## Time course of lipid mediators in mouse bronchoalveolar lavage fluid after infection with influenza X31 or PR8

C57BL/6 mice received either the reassortant influenza A strain X31 (200,000 PFU) or the mouse-adapted, more virulent strain PR8 (200 PFU), or PBS as a mock infection. Airway lavage fluid was taken at several days after infection and analysed with a targeted LC-MS/MS panel of fatty acids and oxylipins derived from arachidonic, linoleic, linolenic, eicosapentaenoic and docosahexaenoic acids. The mock animals were sampled only at day 13.

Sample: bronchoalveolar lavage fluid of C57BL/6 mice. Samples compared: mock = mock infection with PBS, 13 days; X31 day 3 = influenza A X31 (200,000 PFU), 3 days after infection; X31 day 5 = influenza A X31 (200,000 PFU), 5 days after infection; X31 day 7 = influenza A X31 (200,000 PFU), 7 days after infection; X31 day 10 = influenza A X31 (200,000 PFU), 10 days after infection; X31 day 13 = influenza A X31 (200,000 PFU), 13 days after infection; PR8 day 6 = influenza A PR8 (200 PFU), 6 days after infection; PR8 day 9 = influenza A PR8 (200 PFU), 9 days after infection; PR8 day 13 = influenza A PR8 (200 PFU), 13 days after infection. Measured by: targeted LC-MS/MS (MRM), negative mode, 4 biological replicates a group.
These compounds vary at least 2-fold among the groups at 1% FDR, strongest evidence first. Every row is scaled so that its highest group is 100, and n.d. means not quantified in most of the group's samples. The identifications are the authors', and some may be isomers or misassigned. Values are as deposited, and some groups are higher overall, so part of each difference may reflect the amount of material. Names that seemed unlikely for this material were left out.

name,mock,X31 day 3,X31 day 5,X31 day 7,X31 day 10,X31 day 13,PR8 day 6,PR8 day 9,PR8 day 13
"9,10-EpOME",9,10,17,22,2,5,58,100,3
"19,20-DiHDPA",6,40,85,69,18,21,73,100,55
"12,13-EpOME",14,15,24,36,8,12,63,100,14
Adrenic acid,7,51,100,75,17,20,73,88,29
11-HDoHE,5,21,56,84,24,46,83,100,60
"5,6-EET",5,8,39,56,4,11,92,100,22
"11,12-DiHETrE",13,32,45,44,8,17,69,100,39
13-HDoHE,12,52,51,88,34,50,83,100,50
Arachidonic acid,12,66,100,69,26,34,73,72,43
10-HDoHE,6,23,36,68,35,48,55,100,45
15-HEPE,9,6,17,65,100,75,17,45,18
13-HOTrE,12,4,11,62,67,100,26,84,32
"9,10-DiHOME",18,21,29,46,9,21,61,100,17
"14,15-DiHETrE",15,18,44,61,13,26,75,100,34
"8,9-EET",27,22,51,45,10,20,100,69,5
16-HDoHE,11,32,56,80,29,38,88,100,53
5-HETE,15,38,43,31,15,32,100,52,24
Prostaglandin F2alpha,22,100,58,30,4,27,42,43,18
LTC4,100,7,19,3,54,24,55,14,49
13-HOTrE(gamma),8,33,25,49,44,65,46,100,39
9-HODE,17,30,32,50,16,24,52,100,27
4-HDoHE,18,31,73,67,22,27,83,100,37
"11,12-EET",23,29,59,62,22,28,100,91,42
HXB3,56,10,23,57,81,100,20,72,18
13-HODE,12,20,26,60,34,42,42,100,42
"12,13-DiHOME",17,16,29,75,18,30,61,100,41
"8,9-DiHETrE",34,55,82,48,20,36,100,91,26
"14,15-EET",14,50,60,100,54,64,72,87,54
19(20)-EpDPE,19,21,59,65,28,38,91,100,63
5-oxoETE,8,66,100,62,11,25,72,74,30
Prostaglandin E2,12,100,48,26,8,19,33,26,15
12-HHTrE,14,100,98,52,16,36,61,42,52
13-OxoODE,25,25,46,54,40,46,45,100,20
12-HEPE,20,19,33,56,76,100,90,69,33
LTE4,15,29,48,19,16,13,100,46,20
9-HOTrE,24,18,28,39,32,36,42,100,39
"13,14-Dihydro-15-keto-PGE2",19,85,100,91,16,54,88,77,66

Prostaglandin E2, prostaglandin F2alpha and 12-HHTrE are highest 3 days after X31 infection. Linoleate epoxides and diols (9,10- and 12,13-EpOME, 9,10- and 12,13-DiHOME) and many DHA-derived hydroxides peak 9 days after PR8 infection. 15-HEPE, 13-HOTrE, 12-HEPE and HXB3 peak later in X31 infection (days 10–13), whereas LTC4 is highest in mock lavage.